== Metabolites in colonic and rectal feces of young sham-operated Wistar rats ==

Rat pups had the left carotid artery exposed but not tied at 7–10 days of age. This is the sham control for the Rice–Vannucci model of neonatal hypoxic–ischemic brain injury. They were then given saline by stomach tube daily for two weeks, and feces were taken from the colon and rectum. Extracts were chemically derivatized and profiled by untargeted gas chromatography–mass spectrometry.

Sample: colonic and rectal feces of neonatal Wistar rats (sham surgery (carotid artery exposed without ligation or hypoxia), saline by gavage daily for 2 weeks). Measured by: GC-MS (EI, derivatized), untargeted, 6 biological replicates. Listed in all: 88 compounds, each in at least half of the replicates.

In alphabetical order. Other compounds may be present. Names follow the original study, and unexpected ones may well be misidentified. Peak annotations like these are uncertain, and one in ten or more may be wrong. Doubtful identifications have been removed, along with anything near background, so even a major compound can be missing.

- 2-Hydroxy-3-methylbutyric acid
- 2-Hydroxybutyric acid
- 2-Hydroxyglutaric acid
- 2-Oxobutanoic acid
- 3,4-Dihydroxybutyric acid
- 3-(3-Hydroxyphenyl)propanoic acid
- 3-Aminoisobutyric acid
- 3-Hydroxy-3-methylglutaric acid
- 3-Hydroxybutyric acid
- 3-Hydroxyphenylacetic acid
- 3-Methyl-2-oxovaleric acid
- 4-Hydroxyphenylacetic acid
- 4-Hydroxyproline
- 5-Aminopentanoic acid
- 5-Hydroxyindoleacetic acid
- Adenine
- Agmatine
- Alanine
- Arabinose
- Arabitol
- Aspartic acid
- Azelaic acid
- Benzoic acid
- beta-Alanine
- Cadaverine
- Caproic acid
- Citric acid
- Citrulline
- Creatinine
- Cysteine
- Cytosine
- Desaminotyrosine
- Diaminopimelic acid
- Dihydrocaffeic acid
- Dihydrouracil
- Erythritol
- Erythronic acid
- Ethanolamine
- Fucose
- Fumaric acid
- GABA
- Galactose
- Gluconic acid
- Glucosamine
- Glucuronic acid
- Glutamic acid
- Glutamine
- Glutaric acid
- Glycerol
- Glycine
- Glycolic acid
- Guanine
- Hydrocinnamic acid
- Hypoxanthine
- Indolelactic acid
- Isocitric acid
- Isoleucine
- Ketoleucine
- Lactic acid
- Lysine
- Malic acid
- Mannose
- Methionine
- N-Acetylglucosamine
- Ornithine
- Palmitic acid
- Pantothenic acid
- Phenylacetic acid
- Phenylalanine
- Pipecolic acid
- Proline
- Pyroglutamic acid
- Pyruvic acid
- Ribose
- Serine
- Stearic acid
- Succinic acid
- Threonic acid
- Threonine
- Thymine
- Tryptophan
- Tyrosine
- Uracil
- Uric acid
- Valeric acid
- Valine
- Xanthine
- Xylose

The detected compounds include amino acids, sugars and sugar alcohols, and purine and pyrimidine bases. They also include products of gut bacteria such as phenylacetic, 4-hydroxyphenylacetic and hydrocinnamic acids, desaminotyrosine, cadaverine and diaminopimelic acid. Very volatile short-chain fatty acids such as acetate and butyrate are poorly captured by this derivatization method.